== Metabolites identified in the reef coral Acropora digitifera by reverse-phase LC-MS in positive ion mode ==

Acropora digitifera is a reef-building stony coral that lives in symbiosis with photosynthetic dinoflagellates and a bacterial community. Fragments from colonies split from a single parent coral were kept in aquaria at 25 °C or heated to 32 °C for 13 days, and were sampled at the start and end of the experiment. The frozen fragments were ground under liquid nitrogen, extracted with methanol–water and analysed by reverse-phase liquid chromatography–mass spectrometry in positive ion mode. The names listed here are those reported across all samples together.

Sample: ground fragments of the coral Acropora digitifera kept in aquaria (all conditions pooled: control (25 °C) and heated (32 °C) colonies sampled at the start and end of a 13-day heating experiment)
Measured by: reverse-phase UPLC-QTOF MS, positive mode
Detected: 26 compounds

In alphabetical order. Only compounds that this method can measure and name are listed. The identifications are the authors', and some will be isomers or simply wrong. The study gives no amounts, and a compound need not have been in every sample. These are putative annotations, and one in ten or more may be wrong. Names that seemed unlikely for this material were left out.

5'-Methylthioadenosine; Adenine; Carnitine; Deoxyadenosine; Deoxyguanosine; Glu-Val; Ile-Pro; Isoleucine; LPC 14:0; LPC 16:0; LPC 18:0; LPC 20:5; LPE 14:0; LPE 16:0; LPE 16:1; LPE 18:0; LPE 20:5; MG 16:0; MG 18:2; Nicotinamide; Nicotinic acid; Peridinin; Phe-Pro; SPB 16:1;O2; Spermine.
Sphinganine.

Peridinin is a light-harvesting carotenoid characteristic of dinoflagellates, so its presence reflects the algal symbionts inside the coral tissue. The remaining names include lysophospholipids, monoacylglycerols, sphingoid bases, nucleosides, dipeptides, carnitine and the polyamine spermine. Because whole fragments were ground, these compounds come from host, symbionts and associated bacteria together.